== 2,3-Dihydroxy-3-methylvaleric acid ==

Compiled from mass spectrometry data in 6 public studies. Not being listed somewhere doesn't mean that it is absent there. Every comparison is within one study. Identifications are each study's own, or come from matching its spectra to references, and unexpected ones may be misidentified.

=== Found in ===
• cultured cells (Escherichia coli) [2 studies]
• urine (Homo sapiens) [2 studies]
• colostrum (Homo sapiens) [1 study]
• mycelium (Verticillium dahliae) [1 study]

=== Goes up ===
• acetate vs glucose as carbon source, in Escherichia coli K-12 cells grown in shake flasks: 1.8-fold (n=3)
• galactose vs glucose as carbon source, in Escherichia coli K-12 cells grown in shake flasks: 1.5-fold (n=3)
• glycerol vs glucose as carbon source, in Escherichia coli K-12 cells grown in shake flasks: 1.7-fold (n=3)
• pyruvate vs glucose as carbon source, in Escherichia coli K-12 cells grown in shake flasks: 2.4-fold (n=3); this study has 3 more such comparisons
• ultra-processed diet vs unprocessed diet (2 weeks each, crossover), in urine (spot and 24-h) of adults in an inpatient feeding trial: 1.8-fold (n=20)

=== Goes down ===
• NCM3722 vs BW25113, both on glucose, in Escherichia coli K-12 cells grown in shake flasks: 4.1-fold (n=3)